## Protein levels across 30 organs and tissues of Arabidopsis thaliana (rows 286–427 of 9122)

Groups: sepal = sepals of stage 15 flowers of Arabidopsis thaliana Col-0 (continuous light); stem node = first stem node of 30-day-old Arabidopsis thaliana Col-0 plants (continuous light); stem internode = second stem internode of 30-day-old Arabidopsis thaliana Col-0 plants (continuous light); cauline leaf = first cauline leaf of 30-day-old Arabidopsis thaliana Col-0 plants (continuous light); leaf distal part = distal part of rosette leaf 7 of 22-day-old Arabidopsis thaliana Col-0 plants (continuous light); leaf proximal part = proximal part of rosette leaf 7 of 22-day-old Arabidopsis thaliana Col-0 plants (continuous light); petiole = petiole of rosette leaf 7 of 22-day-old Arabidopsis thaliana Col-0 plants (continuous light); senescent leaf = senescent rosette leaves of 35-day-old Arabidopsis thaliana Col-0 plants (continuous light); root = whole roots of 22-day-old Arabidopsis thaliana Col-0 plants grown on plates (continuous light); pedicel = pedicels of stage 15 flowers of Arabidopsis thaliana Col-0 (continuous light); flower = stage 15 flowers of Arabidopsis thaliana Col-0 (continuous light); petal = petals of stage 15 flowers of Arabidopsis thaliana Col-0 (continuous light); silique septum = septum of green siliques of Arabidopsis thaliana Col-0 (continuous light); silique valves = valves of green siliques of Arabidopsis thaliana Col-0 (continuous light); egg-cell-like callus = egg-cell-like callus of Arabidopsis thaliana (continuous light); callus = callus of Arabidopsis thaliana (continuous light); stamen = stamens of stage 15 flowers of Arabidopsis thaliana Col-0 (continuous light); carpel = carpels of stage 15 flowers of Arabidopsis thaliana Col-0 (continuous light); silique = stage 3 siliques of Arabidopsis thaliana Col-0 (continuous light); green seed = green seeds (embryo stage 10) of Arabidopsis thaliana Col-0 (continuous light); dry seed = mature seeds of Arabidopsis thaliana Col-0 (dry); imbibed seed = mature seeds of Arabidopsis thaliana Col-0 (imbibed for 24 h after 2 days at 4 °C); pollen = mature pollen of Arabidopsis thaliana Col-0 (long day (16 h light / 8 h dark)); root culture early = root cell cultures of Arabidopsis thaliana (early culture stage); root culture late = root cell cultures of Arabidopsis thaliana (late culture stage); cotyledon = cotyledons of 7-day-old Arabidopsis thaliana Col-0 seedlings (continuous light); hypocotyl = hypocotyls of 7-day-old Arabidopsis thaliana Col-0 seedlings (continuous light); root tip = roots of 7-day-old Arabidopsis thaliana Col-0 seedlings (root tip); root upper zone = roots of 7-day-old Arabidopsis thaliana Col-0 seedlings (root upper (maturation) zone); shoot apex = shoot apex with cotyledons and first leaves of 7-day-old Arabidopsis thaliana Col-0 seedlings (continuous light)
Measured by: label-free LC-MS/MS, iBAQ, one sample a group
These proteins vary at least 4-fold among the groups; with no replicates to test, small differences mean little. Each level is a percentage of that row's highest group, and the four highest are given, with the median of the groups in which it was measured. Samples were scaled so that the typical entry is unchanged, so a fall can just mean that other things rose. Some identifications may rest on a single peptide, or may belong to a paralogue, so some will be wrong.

BGLU18 (Beta-D-glucopyranosyl abscisate beta-glucosidase) [Q9SE50]; stamen (100), petiole (94), senescent leaf (80), flower (79), median of 30 (6)
AAC1 (ADP,ATP carrier protein 1, mitochondrial) [P31167]; pollen (100), senescent leaf (94), leaf proximal part (81), cotyledon (80), median of 30 (53)
RPL17B (Large ribosomal subunit protein uL22y) [P51413]; pollen (100), green seed (58), root upper zone (45), pedicel (35), median of 30 (24)
At3g62730 (Desiccation-like protein) [AT3G62730]; imbibed seed (100), green seed (66), dry seed (55), pollen (30), median of 30 (<1)
ASP1 (Aspartate aminotransferase, mitochondrial) [P46643]; pollen (100), stamen (31), root culture early (29), hypocotyl (28), median of 30 (16)
RPL27AB (Large ribosomal subunit protein uL15y) [Q9LR33]; pollen (100), root upper zone (93), root culture early (91), cotyledon (83), median of 30 (48)
BGAL13 (Beta-galactosidase 13) [Q9SCU9]; pollen (100), stamen (21), flower (4), petal (3), median of 30 (<1)
PCK2 (Phosphoenolpyruvate carboxykinase (ATP) 2) [B5X574]; pollen (100), stamen (23), flower (5), callus (5), median of 30 (1)
JAL33 (Jacalin-related lectin 33) [O04311]; hypocotyl (100), callus (80), root (64), root upper zone (56), median of 30 (<1)
MS2 (5-methyltetrahydropteroyltriglutamate--homocysteine methyltransferase 2) [Q9SRV5]; pollen (100), silique septum (37), stem node (33), stem internode (33), median of 30 (5)
RPP2A (Large ribosomal subunit protein P2z) [P51407]; dry seed (100), imbibed seed (86), leaf distal part (75), shoot apex (68), median of 30 (34)
BCA1 (Beta carbonic anhydrase 1, chloroplastic) [P27140]; cotyledon (100), leaf proximal part (74), cauline leaf (64), leaf distal part (57), median of 30 (4)
At3g52550 (Uncharacterized protein) [AT3G52550]; dry seed (100), imbibed seed (96), green seed (14), silique septum (<1), median of 15 (<1)
At4g18596 (Pollen-specific protein-like At4g18596) [Q6NMJ2]; pollen (100), stamen (25), flower (6), petal (5), median of 28 (<1)
LEA46 (Late embryogenesis abundant protein 46) [Q9FG31]; imbibed seed (100), dry seed (96), pollen (18), green seed (1), median of 20 (<1)
PLAT1 (PLAT domain-containing protein 1) [O65660]; senescent leaf (100), imbibed seed (82), silique valves (59), dry seed (43), median of 30 (23)
RPL23A (Large ribosomal subunit protein uL14x/uL14z/uL14y) [P49690]; pollen (100), root upper zone (63), cotyledon (62), pedicel (60), median of 30 (42)
PCAP1 (Plasma membrane-associated cation-binding protein 1) [Q96262]; silique valves (100), senescent leaf (75), cauline leaf (62), silique septum (52), median of 30 (19)
RPP0B (Large ribosomal subunit protein uL10y) [Q42112]; pollen (100), imbibed seed (75), dry seed (63), root culture early (57), median of 30 (30)
GRXC1 (Glutaredoxin-C1) [Q8L8T2]; imbibed seed (100), dry seed (66), senescent leaf (6), green seed (5), median of 30 (1)
CNX1 (Calnexin homolog 1) [P29402]; pollen (100), green seed (37), imbibed seed (35), dry seed (29), median of 30 (16)
RPL30C (Large ribosomal subunit protein eL30x) [Q9LSA3]; cotyledon (100), shoot apex (92), leaf proximal part (88), pollen (85), median of 30 (54)
RPS18A (Small ribosomal subunit protein uS13z/uS13y/uS13x) [P34788]; pollen (100), dry seed (67), pedicel (50), root culture early (38), median of 30 (25)
BGLU22 (Beta-glucosidase 22) [Q9C8Y9]; callus (100), root upper zone (40), root tip (33), root (29), median of 30 (<1)
CTIMC (Triosephosphate isomerase, cytosolic) [P48491]; pollen (100), cotyledon (89), cauline leaf (80), root upper zone (77), median of 30 (57)
At3g58450 ((thale cress) hypothetical protein) [AT3G58450]; dry seed (100), imbibed seed (70), green seed (1), hypocotyl (1), median of 29 (<1)
RPL28A (Large ribosomal subunit protein eL28z) [O82204]; dry seed (100), pollen (96), root culture early (69), green seed (63), median of 30 (41)
CYP74A (Allene oxide synthase, chloroplastic) [Q96242]; senescent leaf (100), leaf proximal part (44), cotyledon (38), leaf distal part (34), median of 30 (2)
PME49 (Probable pectinesterase 49) [Q9LY18]; pollen (100), stamen (16), flower (3), petal (3), median of 27 (<1)
PXG2 (Peroxygenase 2) [Q9FLN9]; imbibed seed (100), dry seed (95), green seed (8), pollen (<1), median of 27 (<1)
LHCA4 (Chlorophyll a-b binding protein 4, chloroplastic) [P27521]; cotyledon (100), cauline leaf (72), sepal (50), leaf proximal part (47), median of 29 (7)
At3g15360 (Thioredoxin M4, chloroplastic) [Q9SEU6]; cotyledon (100), leaf proximal part (94), leaf distal part (87), cauline leaf (55), median of 30 (9)
At5g26717 (Membrane lipoprotein) [AT5G26717]; pollen (100), stamen (13), flower (5), petal (2), median of 11 (1)
PSBQ2 (Oxygen-evolving enhancer protein 3-2, chloroplastic) [Q41932]; cauline leaf (100), silique septum (82), leaf distal part (75), silique valves (61), median of 30 (15)
ASP3 (Aspartate aminotransferase 3, chloroplastic) [P46644]; pollen (100), stamen (30), imbibed seed (24), root culture late (18), median of 30 (9)
PXG3 (Probable peroxygenase 3) [O22788]; silique valves (100), silique septum (89), sepal (55), stamen (35), median of 30 (2)
At5g01670 (At5g01670) [AT5G01670]; imbibed seed (100), dry seed (88), green seed (3), cotyledon (<1), median of 29 (<1)
PPA3 (Soluble inorganic pyrophosphatase 3) [O82793]; pollen (100), stamen (22), flower (6), petal (5), median of 30 (<1)
GLN1-2 (Glutamine synthetase cytosolic isozyme 1-2) [Q8LCE1]; root upper zone (100), silique septum (90), silique valves (67), senescent leaf (61), median of 30 (19)
RGP1 (UDP-arabinopyranose mutase 1) [Q9SRT9]; pollen (100), stamen (26), root tip (12), root upper zone (11), median of 30 (6)
At1g23190 (Probable phosphoglucomutase, cytoplasmic 1) [O49299]; pollen (100), stamen (32), silique valves (28), stem node (26), median of 30 (16)
XERO2 (Dehydrin Xero 2) [P42758]; dry seed (100), imbibed seed (63), root (28), root upper zone (19), median of 28 (1)
RPL11B (Large ribosomal subunit protein uL5y/uL5x/uL5w) [P42794]; pollen (100), leaf distal part (75), leaf proximal part (72), shoot apex (66), median of 30 (43)
MPPbeta (Probable mitochondrial-processing peptidase subunit beta, mitochondrial) [Q42290]; pollen (100), senescent leaf (35), stamen (31), silique septum (28), median of 30 (20)
PRXIIF (Peroxiredoxin-2F, mitochondrial) [Q9M7T0]; pollen (100), imbibed seed (62), dry seed (52), cauline leaf (49), median of 30 (22)
UMK3 (UMP-CMP kinase 3) [O04905]; pollen (100), stamen (20), stem internode (17), stem node (14), median of 30 (5)
CSD1 (Superoxide dismutase [Cu-Zn] 1) [P24704]; stem node (100), petiole (68), pollen (65), stem internode (61), median of 30 (27)
At4g02250 (Plant invertase/pectin methylesterase inhibitor superfamily protein) [AT4G02250]; pollen (100), stamen (13), flower (4), sepal (2), median of 16 (<1)
GLPK (Glycerol kinase) [Q9M8L4]; pollen (100), stamen (27), egg-cell-like callus (17), petal (12), median of 30 (5)
MLP34 (MLP-like protein 34) [Q9SSK7]; root (100), root upper zone (67), root tip (18), dry seed (13), median of 30 (<1)
NUDT3 (Nudix hydrolase 3) [Q8L831]; dry seed (100), imbibed seed (86), green seed (25), root culture late (6), median of 30 (4)
At3g15260 (Probable protein phosphatase 2C 39) [Q9LDA7]; dry seed (100), imbibed seed (92), pollen (41), green seed (10), median of 30 (4)
AT5G48140; pollen (100), stamen (13), flower (2), petal (1), median of 30 (<1)
PGK3 (Phosphoglycerate kinase 3, cytosolic) [Q9SAJ4]; imbibed seed (100), dry seed (88), pollen (76), green seed (73), median of 30 (43)
FBA4 (Fructose-bisphosphate aldolase 4, cytosolic) [F4KGQ0]; pollen (100), stamen (19), petal (7), root upper zone (7), median of 30 (3)
At1g07985 (Expressed protein) [AT1G07985]; dry seed (100), imbibed seed (55), green seed (7), root (<1), median of 16 (<1)
RPL4D (Large ribosomal subunit protein uL4y) [P49691]; pollen (100), root culture early (61), root upper zone (58), cotyledon (56), median of 30 (39)
AOP3 (2-oxoglutarate-dependent dioxygenase AOP3) [Q9ZTA1]; silique septum (100), green seed (39), silique valves (23), imbibed seed (20), median of 30 (<1)
VHA-B1 (V-type proton ATPase subunit B1) [P11574]; silique valves (100), senescent leaf (99), pollen (82), cauline leaf (82), median of 30 (51)
LTP11 (Non-specific lipid-transfer protein 11) [Q2V3C1]; pollen (100), stamen (62), flower (10), sepal (2), median of 18 (<1)
DGR2 (Protein DUF642 L-GALACTONO-1,4-LACTONE-RESPONSIVE GENE 2) [Q94F20]; petal (100), stamen (67), petiole (62), pedicel (57), median of 30 (24)
At1g11770 (Berberine bridge enzyme-like 2) [Q9SA99]; pollen (100), stamen (20), flower (4), petal (3), median of 30 (<1)
RPS14C (Small ribosomal subunit protein uS11x) [P42036]; pollen (100), root (72), shoot apex (71), cotyledon (68), median of 30 (41)
RPL32A (Large ribosomal subunit protein eL32z) [P49211]; pollen (100), root upper zone (85), green seed (64), pedicel (60), median of 30 (41)
METK4 (S-adenosylmethionine synthase 4) [Q9LUT2]; cotyledon (100), leaf distal part (74), shoot apex (71), root upper zone (70), median of 30 (30)
PME3 (Pectinesterase/pectinesterase inhibitor 3) [O49006]; senescent leaf (100), stem node (42), petiole (34), cauline leaf (34), median of 30 (16)
RPE (Ribulose-5-phosphate-3-epimerase, chloroplastic) [Q9SAU2]; cotyledon (100), cauline leaf (77), leaf proximal part (51), shoot apex (50), median of 30 (14)
At4g13230 (Uncharacterized protein At4g13230) [Q8LFD5]; pollen (100), stamen (10), flower (3), petal (2), median of 23 (<1)
petB (Cytochrome b6) [P56773]; leaf distal part (100), cotyledon (90), leaf proximal part (71), cauline leaf (59), median of 30 (6)
SAHH2 (Adenosylhomocysteinase 2) [Q9LK36]; pollen (100), stem internode (33), stem node (32), stamen (26), median of 30 (9)
ECP63 (Late embryogenesis abundant protein ECP63) [Q9SKP0]; dry seed (100), imbibed seed (70), green seed (9), silique valves (<1), median of 28 (<1)
GLU1 (Ferredoxin-dependent glutamate synthase 1, chloroplastic/mitochondrial) [Q9ZNZ7]; cauline leaf (100), cotyledon (89), leaf proximal part (74), leaf distal part (70), median of 30 (5)
PSAN (Photosystem I reaction center subunit N, chloroplastic) [P49107]; cauline leaf (100), leaf distal part (94), cotyledon (76), silique valves (71), median of 30 (8)
CCOAOMT1 (Caffeoyl-CoA O-methyltransferase 1) [O49499]; stem internode (100), stem node (95), root (37), silique valves (37), median of 30 (12)
GLB1 (Nitrogen regulatory protein P-II homolog) [Q9ZST4]; imbibed seed (100), dry seed (95), green seed (47), leaf proximal part (9), median of 30 (4)
RPS10C (Small ribosomal subunit protein eS10x) [Q9LTF2]; pollen (100), pedicel (46), dry seed (36), green seed (34), median of 30 (16)
PGA3 (Exopolygalacturonase clone GBGE184) [P49062]; pollen (100), stamen (24), flower (4), petal (3), median of 29 (<1)
XTH4 (Xyloglucan endotransglucosylase/hydrolase protein 4) [Q39099]; petal (100), petiole (83), stamen (67), stem internode (66), median of 30 (19)
RPL13B (Large ribosomal subunit protein eL13z) [P41127]; pollen (100), carpel (55), imbibed seed (54), pedicel (53), median of 30 (37)
ATOZI1 [AT4G00860]; pollen (100), stamen (42), silique septum (31), root culture early (19), median of 30 (13)
PSAH1 (Photosystem I reaction center subunit VI-1, chloroplastic) [Q9SUI7]; cotyledon (100), leaf proximal part (86), leaf distal part (86), silique valves (65), median of 30 (11)
PRF1 (Profilin-1) [Q42449]; pollen (100), root (54), root tip (52), stem internode (52), median of 30 (25)
HSP70-6 (Heat shock 70 kDa protein 6, chloroplastic) [Q9STW6]; cotyledon (100), cauline leaf (74), shoot apex (71), leaf distal part (67), median of 30 (26)
LEA6 (Late embryogenesis abundant protein 6) [Q39138]; dry seed (100), imbibed seed (37), green seed (5), carpel (<1), median of 8 (<1)
PMDH2 (Malate dehydrogenase 2, peroxisomal) [Q9ZP05]; cauline leaf (100), cotyledon (84), leaf proximal part (75), leaf distal part (63), median of 30 (5)
GILT (Gamma-interferon-responsive lysosomal thiol protein) [Q9SV73]; green seed (100), carpel (30), silique (28), flower (18), median of 30 (<1)
HXK1 (Hexokinase-1) [Q42525]; pollen (100), stamen (34), sepal (19), senescent leaf (19), median of 30 (10)
PXG7 (Probable peroxygenase 7) [B3H7A9]; pollen (100), stamen (20), flower (5), petal (4), median of 22 (<1)
At1g75040 (Pathogenesis-related protein 5) [P28493]; senescent leaf (100), leaf proximal part (66), cauline leaf (47), stem node (17), median of 30 (1)
GLL23 (Inactive GDSL esterase/lipase-like protein 23) [Q8W4H8]; hypocotyl (100), cotyledon (83), shoot apex (48), senescent leaf (37), median of 30 (3)
ML3 (MD-2-related lipid-recognition protein 3) [Q9FF98]; cotyledon (100), shoot apex (63), hypocotyl (60), leaf distal part (35), median of 30 (5)
At2g23110 (At2g23110) [AT2G23110]; dry seed (100), imbibed seed (76), green seed (<1), leaf proximal part (<1), median of 24 (<1)
UGP1 (UTP--glucose-1-phosphate uridylyltransferase 1) [P57751]; imbibed seed (100), dry seed (97), pollen (65), cotyledon (47), median of 30 (21)
RPI3 (Probable ribose-5-phosphate isomerase 3, chloroplastic) [Q9S726]; cotyledon (100), cauline leaf (85), leaf distal part (59), shoot apex (54), median of 30 (8)
GRF12 (14-3-3-like protein GF14 iota) [Q9C5W6]; pollen (100), stamen (15), petal (3), flower (3), median of 29 (<1)
MPPalpha1 (Probable mitochondrial-processing peptidase subunit alpha-1, mitochondrial) [Q9ZU25]; pollen (100), senescent leaf (58), root upper zone (49), dry seed (46), median of 30 (34)
ASP2 (Aspartate aminotransferase, cytoplasmic isozyme 1) [P46645]; root culture late (100), root culture early (85), pollen (64), callus (64), median of 30 (19)
VHA-A (V-type proton ATPase catalytic subunit A) [O23654]; silique valves (100), senescent leaf (87), pollen (85), cauline leaf (71), median of 30 (47)
CURT1A (Protein CURVATURE THYLAKOID 1A, chloroplastic) [O04616]; cotyledon (100), cauline leaf (91), leaf distal part (48), shoot apex (33), median of 30 (6)
ATPD (ATP synthase subunit delta, chloroplastic) [Q9SSS9]; leaf distal part (100), leaf proximal part (100), cotyledon (87), cauline leaf (60), median of 30 (5)
PRXQ (Peroxiredoxin Q, chloroplastic) [Q9LU86]; silique valves (100), imbibed seed (86), dry seed (86), cauline leaf (79), median of 30 (26)
KAS1 (3-oxoacyl-[acyl-carrier-protein] synthase I, chloroplastic) [P52410]; imbibed seed (100), green seed (94), dry seed (93), cotyledon (43), median of 30 (23)
SBT3.13 (Subtilisin-like protease SBT3.13) [Q8GUK4]; stem node (100), stem internode (87), pedicel (55), silique septum (44), median of 30 (3)
IIL1 (3-isopropylmalate dehydratase large subunit, chloroplastic) [Q94AR8]; silique septum (100), silique valves (27), hypocotyl (26), petiole (26), median of 30 (14)
At1g28306 (S-protein homolog) [AT1G28306]; pollen (100), stamen (18), flower (4), petal (3), median of 29 (<1)
At2g21870 (Probable ATP synthase 24 kDa subunit, mitochondrial) [Q9SJ12]; pollen (100), dry seed (44), silique septum (40), stamen (30), median of 30 (13)
PXG5 (Probable peroxygenase 5) [Q9CAB8]; dry seed (100), silique septum (94), imbibed seed (76), silique valves (43), median of 30 (1)
atpE (ATP synthase epsilon chain, chloroplastic) [P09468]; leaf proximal part (100), cotyledon (85), leaf distal part (80), cauline leaf (68), median of 30 (5)
CPEFG (Elongation factor G, chloroplastic) [Q9SI75]; cotyledon (100), leaf distal part (60), leaf proximal part (56), shoot apex (53), median of 30 (7)
FER2 (Ferritin-2, chloroplastic) [Q9SRL5]; dry seed (100), imbibed seed (47), pollen (13), root culture late (2), median of 29 (<1)
PSAK (Photosystem I reaction center subunit psaK, chloroplastic) [Q9SUI5]; cotyledon (100), leaf distal part (96), cauline leaf (75), stem internode (51), median of 28 (7)
ACT2 (Actin-2) [Q96292]; stem internode (100), cotyledon (95), stem node (92), leaf distal part (78), median of 30 (47)
HSD5 (11-beta-hydroxysteroid dehydrogenase-like 5) [Q9T0G0]; imbibed seed (100), dry seed (77), green seed (11), egg-cell-like callus (<1), median of 29 (<1)
ELF5A-2 (Eukaryotic translation initiation factor 5A-2) [Q93VP3]; pollen (100), leaf distal part (74), cotyledon (70), root upper zone (59), median of 30 (37)
NADP-ME1 (NADP-dependent malic enzyme 1) [O82191]; imbibed seed (100), dry seed (86), green seed (12), senescent leaf (9), median of 30 (3)
PLDALPHA2 (Phospholipase D alpha 2) [Q9SSQ9]; pollen (100), stamen (19), flower (4), petal (3), median of 30 (<1)
CYTC-1 (Cytochrome c-1) [O23138]; pollen (100), silique septum (35), dry seed (32), stamen (24), median of 30 (12)
LHCB2.2 (Chlorophyll a-b binding protein 2.2, chloroplastic) [Q9S7J7]; cotyledon (100), cauline leaf (73), leaf proximal part (48), sepal (38), median of 27 (8)
NSP5 (Thiohydroximate-O-sulfate sulfur/sulfate-lyase (nitrile-forming) NSP5) [Q93XW5]; silique valves (100), silique septum (69), green seed (31), sepal (20), median of 30 (5)
RHM2 (Trifunctional UDP-glucose 4,6-dehydratase/UDP-4-keto-6-deoxy-D-glucose 3,5-epimerase/UDP-4-keto-L-rhamnose-reductase RHM2) [Q9LPG6]; pollen (100), green seed (32), stamen (27), petal (12), median of 30 (7)
DJ1A (Protein DJ-1 homolog A) [Q9FPF0]; root (100), root upper zone (96), callus (93), sepal (45), median of 30 (23)
GSTF2 (Glutathione S-transferase F2) [P46422]; root culture late (100), leaf proximal part (96), cauline leaf (79), senescent leaf (75), median of 30 (14)
At3g17940 (Aldose 1-epimerase) [AT3G17940]; pollen (100), stamen (27), root culture late (25), imbibed seed (24), median of 30 (10)
IMDH1 (3-isopropylmalate dehydrogenase 1, chloroplastic) [Q9FMT1]; silique septum (100), petiole (45), cauline leaf (44), hypocotyl (41), median of 30 (7)
At1g63060 (Uncharacterized protein) [AT1G63060]; pollen (100), stamen (18), flower (3), petal (2), median of 18 (<1)
VDAC2 (Mitochondrial outer membrane protein porin 2) [Q9FJX3]; pollen (100), senescent leaf (87), dry seed (72), imbibed seed (69), median of 30 (40)
LHCA1 (Chlorophyll a-b binding protein 6, chloroplastic) [Q01667]; cauline leaf (100), cotyledon (90), leaf distal part (84), leaf proximal part (65), median of 30 (12)
TPP2 (Tripeptidyl-peptidase 2) [F4JVN6]; imbibed seed (100), dry seed (99), green seed (29), senescent leaf (24), median of 30 (9)
FKBP12 (Peptidyl-prolyl cis-trans isomerase FKBP12) [Q8LGG0]; pollen (100), senescent leaf (53), root tip (48), silique valves (46), median of 30 (31)
NAI2 (TSA1-like protein) [Q9LSB4]; root upper zone (100), root (86), hypocotyl (76), cotyledon (63), median of 30 (<1)
CYS4 (Cysteine proteinase inhibitor 4) [Q84WT8]; dry seed (100), imbibed seed (63), pollen (48), callus (27), median of 30 (9)
CSP41A (Chloroplast stem-loop binding protein of 41 kDa a, chloroplastic) [Q9LYA9]; cotyledon (100), leaf proximal part (89), cauline leaf (86), leaf distal part (78), median of 30 (6)
RPS3B (Small ribosomal subunit protein uS3y) [Q9M339]; pollen (100), imbibed seed (66), cotyledon (62), leaf distal part (61), median of 30 (38)
ADPG1 (Polygalacturonase ADPG1) [O23147]; silique septum (100), silique valves (27), stamen (17), senescent leaf (3), median of 28 (<1)
ACT4 (Actin-4) [P53494]; pollen (100), stamen (19), flower (4), petal (4), median of 26 (<1)
At1g72100 (Late embryogenesis abundant domain-containing protein / LEA domain-containing protein) [AT1G72100]; dry seed (100), imbibed seed (81), green seed (3), pollen (<1), median of 26 (<1)
RPL36C (Large ribosomal subunit protein eL36x) [Q9LZ57]; pollen (100), dry seed (60), green seed (49), silique (45), median of 30 (26)
At2g28680 (Cupin type-1 domain-containing protein) [AT2G28680]; pollen (100), stamen (26), flower (5), petal (4), median of 30 (1)
At3g04170 (Germin-like protein subfamily 1 member 3) [Q9M8X3]; green seed (100), imbibed seed (66), dry seed (18), silique septum (6), median of 25 (<1)
FLA11 (Fasciclin-like arabinogalactan protein 11) [Q8LEJ6]; silique septum (100), stem internode (99), stem node (95), silique valves (45), median of 29 (<1)
GSTF8 (Glutathione S-transferase F8, chloroplastic) [Q96266]; pollen (100), leaf proximal part (41), cauline leaf (40), root tip (36), median of 30 (15)
At2g47050 (Invertase/pectin methylesterase inhibitor family protein) [AT2G47050]; pollen (100), stamen (19), flower (4), carpel (3), median of 26 (<1)